## Metabolites detected in greater amberjack (Seriola dumerili) intestine by positive-mode HILIC LC-MS

Farmed one-year-old greater amberjack, a marine fish rich in polyunsaturated fatty acids, were fasted for two days before the whole intestine was removed and divided into foregut, midgut and hindgut. Metabolites were profiled by untargeted hydrophilic-interaction LC-MS in positive ion mode and identified by matching spectra to reference databases, with the segments pooled into one list. Gut contents and bacterial products may contribute because the tissue was homogenized whole.

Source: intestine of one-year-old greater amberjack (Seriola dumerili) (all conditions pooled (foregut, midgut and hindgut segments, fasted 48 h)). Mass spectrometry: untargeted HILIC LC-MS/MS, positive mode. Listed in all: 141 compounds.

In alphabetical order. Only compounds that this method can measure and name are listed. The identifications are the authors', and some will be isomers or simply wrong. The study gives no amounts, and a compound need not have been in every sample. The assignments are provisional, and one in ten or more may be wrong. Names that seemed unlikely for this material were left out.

- 2-Aminoadipic acid
- 3-Hydroxyisovalerylcarnitine
- 3-Methylhistidine
- 3-Ureidopropionic acid
- 4-Guanidinobutanoic acid
- 5'-Methylthioadenosine
- 5-Hydroxytryptophan
- Adenosine
- ADMA
- ADP
- Agmatine
- Ala-Glu
- Ala-Lys
- Ala-Phe
- Ala-Pro
- Ala-Thr
- Anserine
- Arg-Ala
- Arg-Asn
- Arg-Gln
- Arg-His
- Arg-Lys
- Arg-Phe
- Arginine
- Argininosuccinic acid
- Asn-Arg
- Asn-Glu
- Asn-Lys
- Asn-Thr
- Asn-Val
- Aspartic acid
- Betaine
- Biliverdin
- CAR 10:0
- CAR 12:0
- CAR 14:0
- CAR 16:0
- CAR 18:1
- CAR 18:2
- CAR 2:0
- CAR 3:0
- CAR 4:0
- CAR 6:0
- CAR 8:0
- Carnitine
- Cer 18:1;O2/16:0
- Choline
- CMP
- Creatine
- Creatinine
- Cystathionine
- dAMP
- Deoxyadenosine
- DG 16:0_18:1
- Dopamine
- FA 18:3
- GABA
- Glutamic acid
- Glutamine
- Glutathione
- Glutathione disulfide
- Glycerophosphocholine
- Glycerophosphoethanolamine
- Guanine
- Histidine
- Hypoxanthine
- Ile-Ala
- Ile-Arg
- Ile-Asn
- Ile-Thr
- Kynurenine
- Leu-Glu
- Leu-Leu
- Leu-Lys
- Leu-Phe
- Leu-Pro
- Leu-Trp
- Leu-Tyr
- Leucine
- LPC 16:0
- LPC 18:0
- LPC 18:1
- LPC 18:2
- LPC O-16:0
- LPC O-18:0
- LPC P-16:0
- LPC P-18:0
- LPE 16:0
- LPE 18:1
- Lys-Asn
- Lys-Asp
- Lys-Gln
- Lys-Leu
- Lys-Thr
- Lys-Val
- Lysine
- Maltose
- Methionine
- Methionine sulfoxide
- MG 16:0
- MG 18:0
- N6,N6,N6-Trimethyllysine
- N6-Acetyllysine
- Nicotinamide
- PC 16:0_18:1
- PC 16:0_22:6
- PC 18:1_18:1
- PE 18:0_18:1
- PE 18:1_18:1
- PE P-18:0/22:6
- Phe-Arg
- Phe-Gln
- Phe-Thr
- Phenylalanine
- Phosphocholine
- PI 18:0_20:4
- Pipecolic acid
- Pro-Ala
- Pro-Arg
- Pro-Asp
- Pro-Hyp
- Pro-Leu
- Pro-Met
- Pro-Phe
- Pro-Pro
- PS 18:0_22:6
- Riboflavin
- S-Adenosylhomocysteine
- Ser-Glu
- Ser-Thr
- Serine
- SM 18:1;O2/24:1
- SM 34:1;O2
- Thr-Glu
- Threonine
- Thymidine
- Trimethylamine N-oxide
- Tyrosine
- Uridine
- Valine
- Xanthine

A series of acylcarnitines from acetyl- to long-chain species was detected, consistent with fatty acid oxidation in the gut wall. Trimethylamine N-oxide and betaine, osmolytes typical of marine fish, and the histidine dipeptide anserine also appear. Many dipeptides were detected, which likely arise from protein digestion in the lumen.